# Phospholipids in Golgi-enriched fractions from IDH1 wild-type human U251 glioma cells

U251 is a human glioma cell line whose IDH1 gene is not mutated. It serves here as the comparison line for U251 cells engineered to express the cancer-associated IDH1 R132H or R132C mutants, which make the oncometabolite D-2-hydroxyglutarate. Golgi membranes were enriched with a commercial organelle kit, and the lipid extract was analysed by reversed-phase LC-MS in positive ion mode.

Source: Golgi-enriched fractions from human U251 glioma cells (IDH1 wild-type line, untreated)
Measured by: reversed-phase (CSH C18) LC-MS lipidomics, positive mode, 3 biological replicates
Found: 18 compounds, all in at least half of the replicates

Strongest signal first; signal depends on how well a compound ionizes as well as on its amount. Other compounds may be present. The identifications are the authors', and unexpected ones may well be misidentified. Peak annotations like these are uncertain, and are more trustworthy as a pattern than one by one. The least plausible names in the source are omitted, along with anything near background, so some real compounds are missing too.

PC 18:1_18:1
PE P-18:1_22:6
PE P-18:1_18:1
PE P-18:0/22:4
PE P-18:1/22:5
PC 18:0_22:4
LPC 18:1
LPC 16:0
PE 18:1_22:4
LPE 18:0
LPE P-16:0
LPE 18:1
LPE P-18:0
LPC 18:0
LPE 22:6
LPC 20:4
LPE 16:0
LPC 18:2

PC 18:1_18:1 ranks first. It is followed by several ether-linked (plasmalogen) PE species carrying 22:6, 18:1, 22:4 or 22:5 chains. Lysophospholipids sit lower; kit enrichments are crude, so other membranes contribute too.